## Metabolites detected in untreated porcine immature Sertoli cells by positive-mode LC-MS

Immature Sertoli cells, the somatic support cells of the developing testis, were isolated from pigs and grown in culture. These untreated cells were the controls in a study of chloroquine. Their solvent extracts were profiled by untargeted reverse-phase LC-MS in positive ionisation mode.

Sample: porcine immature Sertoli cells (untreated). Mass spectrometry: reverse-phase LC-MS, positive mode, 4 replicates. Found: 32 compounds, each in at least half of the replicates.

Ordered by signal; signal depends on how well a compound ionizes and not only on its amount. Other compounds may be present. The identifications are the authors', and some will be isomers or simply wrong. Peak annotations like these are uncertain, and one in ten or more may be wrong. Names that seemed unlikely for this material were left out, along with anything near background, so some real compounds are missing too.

Leucine
2-Aminoadipic acid
Aspartic acid
UMP
Hypoxanthine
Carnitine
Glutathione
Nicotinamide
Spermine
Pantothenic acid
Tryptophan
Lysine
ADMA
ADP
Adenosine
Guanosine
gamma-Glu-Cys
5'-Methylthioadenosine
UDP
N1-Acetylspermidine
Phosphocholine
Hypotaurine
S-Adenosylhomocysteine
Proline
Glycerophosphocholine
NADP+
1-Methyladenosine
Citrulline
Methionine sulfoxide
Cholesterol
N-Acetylputrescine
CAR 4:0

Amino acids, carnitine, glutathione, nicotinamide and polyamines such as spermine rank high, along with the nucleotide UMP and the purine base hypoxanthine. Leucine is the strongest signal. Several of these amino acids are also components of the culture medium.